**CAR 16:0 (entries 1 to 199 of 399)**

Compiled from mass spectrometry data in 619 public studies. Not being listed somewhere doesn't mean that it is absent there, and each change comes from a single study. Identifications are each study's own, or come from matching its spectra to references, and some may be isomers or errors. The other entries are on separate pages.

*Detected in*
- blood plasma (Homo sapiens); 48 studies
- feces (Mus musculus); 45 studies
- blood serum (Homo sapiens); 44 studies
- blood serum (Mus musculus); 44 studies
- feces (Homo sapiens); 31 studies
- liver (Mus musculus); 26 studies
- blood plasma (Mus musculus); 17 studies
- blood serum (Rattus norvegicus); 16 studies
- brain (Mus musculus); 12 studies
- cecal contents (Mus musculus); 11 studies
- heart (Mus musculus); 10 studies
- colon contents (Mus musculus); 9 studies
- hippocampus (Mus musculus); 5 studies
- kidney (Mus musculus); 5 studies
- liver (Rattus norvegicus); 5 studies
- blood serum (Sus scrofa); 5 studies
- blood serum (Bos taurus); 4 studies
- head (Drosophila melanogaster); 4 studies
- cecal contents (Gallus gallus); 4 studies
- saliva (Homo sapiens); 4 studies
- breast milk (Homo sapiens); 4 studies
- colon (Mus musculus); 4 studies
- intestinal contents (Mus musculus); 4 studies
- feces (Rattus norvegicus); 4 studies
- blood plasma (Bos taurus); 3 studies
- HepG2 cells (Homo sapiens); 3 studies
- urine (Homo sapiens); 3 studies
- cerebral cortex (Mus musculus); 3 studies
- gastrocnemius muscle (Mus musculus); 3 studies
- blood serum (Ovis aries); 3 studies
- blood plasma (Rattus norvegicus); 3 studies
- blood plasma (Sus scrofa); 3 studies
- feces (Bos taurus); 2 studies
- rectal contents (Bos taurus); 2 studies
- blood serum (Capra hircus); 2 studies
- liver (Eleutheronema tetradactylum); 2 studies
- blood plasma (Equus caballus); 2 studies
- blood plasma (Gallus gallus); 2 studies
- blood serum (Gallus gallus); 2 studies
- HCT116 cells (Homo sapiens); 2 studies
- HEK293 cells (Homo sapiens); 2 studies
- liver (Homo sapiens); 2 studies
- semen (Homo sapiens); 2 studies
- colorectal tumor (Homo sapiens); 2 studies
- MDA-MB-231 cells (Homo sapiens); 2 studies
- skeletal muscle (Homo sapiens); 2 studies
- A549 cells (Homo sapiens); 2 studies
- dried blood spot (Homo sapiens); 2 studies
- tear fluid (Homo sapiens); 2 studies
- intestinal contents (Larimichthys crocea); 2 studies
- blood plasma (Macaca mulatta with Plasmodium knowlesi); 2 studies
- lung (Mus musculus); 2 studies
- testis (Mus musculus); 2 studies
- placenta (Mus musculus); 2 studies
- heart left ventricle (Mus musculus); 2 studies
- RAW264.7 cells (Mus musculus); 2 studies
- skeletal muscle (Mus musculus); 2 studies
- quadriceps muscle (Mus musculus); 2 studies
- bone marrow-derived macrophages (Mus musculus); 2 studies
- blood plasma (Ovis aries); 2 studies
- longissimus dorsi muscle (Ovis aries); 2 studies
- cecal content (Rattus norvegicus); 2 studies
- heart (Sus scrofa); 2 studies
- biceps femoris muscle (Sus scrofa); 2 studies
- feces (Sus scrofa); 2 studies
- larva (Thitarodes xiaojinensis with Ophiocordyceps sinensis); 2 studies
- salivary gland (Aedes aegypti); 1 study
- skin (Ahaetulla prasina); 1 study
- skin (Anas platyrhynchos); 1 study
- whole body (Anopheles coluzzii with Plasmodium falciparum); 1 study
- hemolymph (Apis mellifera); 1 study
- coelomic fluid (Azumapecten farreri); 1 study
- brain (Bombus terrestris); 1 study
- hemolymph (Bombus terrestris); 1 study
- whole organism (Bombyx mori); 1 study
- BmN cells (Bombyx mori); 1 study
- jejunum (Bos grunniens); 1 study
- jejunum (Bos grunniens with Escherichia coli); 1 study
- jejunum (Bos grunniens with Escherichia coli with Pediococcus pentosaceus); 1 study
- jejunal contents (Bos taurus); 1 study
- rumen fluid (Bos taurus); 1 study
- milk (Bos taurus); 1 study
- mammary epithelial cells (Bos taurus); 1 study
- milk (Bubalus bubalis); 1 study
- ovary (Canis lupus familiaris); 1 study
- blood plasma (Canis lupus familiaris); 1 study
- blood plasma (Capra hircus); 1 study
- semen (Capra hircus); 1 study
- skeletal muscle (Capra hircus); 1 study
- rumen fluid (Capra hircus); 1 study
- rectal contents (Capra hircus); 1 study
- ovary (Capra hircus); 1 study
- uterus (Capra hircus); 1 study
- antler tip mesenchyme (Cervus nippon); 1 study
- sperm (Crassostrea gigas); 1 study
- oocytes (Crassostrea gigas); 1 study
- CHO cells (Cricetulus griseus); 1 study
- intestinal contents (Cyprinus carpio); 1 study
- hindgut (Cyprinus carpio); 1 study
- hindgut (Cyprinus carpio with Aeromonas hydrophila); 1 study
- larva (Danio rerio); 1 study
- whole adult (Drosophila melanogaster); 1 study
- carcass (Drosophila melanogaster); 1 study
- whole body (Drosophila melanogaster); 1 study
- hemolymph (Drosophila melanogaster); 1 study
- muscle (Drosophila melanogaster); 1 study
- brain (Eleutheronema tetradactylum); 1 study
- intestine (Eleutheronema tetradactylum); 1 study
- epidermis (Epinephelus fuscoguttatus x Epinephelus lanceolatus); 1 study
- milk (Equus caballus); 1 study
- hepatopancreas (Eriocheir sinensis); 1 study
- feces (Felis catus); 1 study
- lung (Gallus gallus); 1 study
- lung (Gallus gallus with Avian orthoavulavirus 1); 1 study
- blood plasma (Gallus gallus with Mycoplasma synoviae); 1 study
- breast muscle (Gallus gallus); 1 study
- cecum (Gallus gallus); 1 study
- jejunal contents (Gallus gallus); 1 study
- liver (Gallus gallus); 1 study
- subcutaneous adipose tissue (Gallus gallus domesticus); 1 study
- SiHa cells (Homo sapiens); 1 study
- blood (Homo sapiens); 1 study
- heart (Homo sapiens); 1 study
- colon (Homo sapiens); 1 study
- HONE-1 cells (Homo sapiens); 1 study
- T47D cells (Homo sapiens); 1 study
- myometrium (Homo sapiens); 1 study
- carotid atherosclerotic plaque (Homo sapiens); 1 study
- NCI-H2452 cells (Homo sapiens); 1 study
- NCI-H28 cells (Homo sapiens); 1 study
- nasal lavage fluid (Homo sapiens); 1 study
- vaginal secretion (Homo sapiens); 1 study
- iPSC-derived neural cells (Homo sapiens); 1 study
- aortic valve (Homo sapiens); 1 study
- vagina (Homo sapiens); 1 study
- Huh7 cells (Homo sapiens); 1 study
- H1792 cells (Homo sapiens); 1 study
- iPSC-derived brain organoids (Homo sapiens); 1 study
- heart left ventricle (Homo sapiens); 1 study
- colostrum (Homo sapiens); 1 study
- breast cancer cell lines (Homo sapiens); 1 study
- endometrial cancer cells (Homo sapiens); 1 study
- stomach (Homo sapiens); 1 study
- diabetic foot ulcer (Homo sapiens with Staphylococcus aureus); 1 study
- AGS cells (Homo sapiens); 1 study
- THLE-2 cells (Homo sapiens); 1 study
- NCI-H460 cells (Homo sapiens); 1 study
- HEC-1-B cells (Homo sapiens); 1 study
- left atrial appendage (Homo sapiens); 1 study
- synovial fluid (Homo sapiens); 1 study
- thrombus (Homo sapiens); 1 study
- adipose tissue (Homo sapiens); 1 study
- skin fibroblasts (Homo sapiens); 1 study
- seminal plasma (Homo sapiens); 1 study
- platelets (Homo sapiens); 1 study
- N/TERT-1 cells (Homo sapiens); 1 study
- A549 cells (Homo sapiens with Alphainfluenzavirus influenzae); 1 study
- 786-O xenograft tumor (Homo sapiens with Mus musculus); 1 study
- glioma cells (Homo sapiens); 1 study
- kidney (Homo sapiens); 1 study
- vitreous humor (Homo sapiens); 1 study
- biliary organoids (Homo sapiens); 1 study
- Hep3B cells (Homo sapiens); 1 study
- cortical organoids (Homo sapiens); 1 study
- gastric cancer cell lines (Homo sapiens); 1 study
- AGS cells (Homo sapiens with Helicobacter pylori); 1 study
- corneal epithelial cells (Homo sapiens); 1 study
- corneal epithelial cells (Homo sapiens with Panax notoginseng); 1 study
- A2780/DDP cells (Homo sapiens); 1 study
- breast (Homo sapiens); 1 study
- bronchial epithelial lining fluid (Homo sapiens); 1 study
- sputum (Homo sapiens); 1 study
- Ramos cells (Homo sapiens); 1 study
- colorectal cancer organoids (Homo sapiens); 1 study
- PC-3M cells (Homo sapiens); 1 study
- ciPTEC cells (Homo sapiens); 1 study
- skin (Homo sapiens); 1 study
- patient-derived xenograft tumor (Homo sapiens with Mus musculus); 1 study
- breast tumor (Homo sapiens); 1 study
- meconium (Homo sapiens); 1 study
- leukocytes (Homo sapiens); 1 study
- blood plasma (Homo sapiens with Trypanosoma brucei); 1 study
- THP-1 cells (Homo sapiens); 1 study
- oropharynx (Homo sapiens); 1 study
- uterine fluid (Homo sapiens); 1 study
- meningioma (Homo sapiens); 1 study
- MCF-7 cells (Homo sapiens); 1 study
- ciPTEC-14.4 cells (Homo sapiens); 1 study
- activated T cells (Homo sapiens); 1 study
- esophageal squamous cell carcinoma cells (Homo sapiens); 1 study
- glioblastoma xenograft (Homo sapiens with Mus musculus); 1 study
- nasal mucus (Homo sapiens); 1 study
- regulatory T cells (Homo sapiens); 1 study
- colorectum (Homo sapiens); 1 study
- follicular fluid (Homo sapiens); 1 study
- corpus callosum (Homo sapiens); 1 study
- PANC-1 cells (Homo sapiens); 1 study
- SW1990 cells (Homo sapiens); 1 study
- pancreas (Homo sapiens); 1 study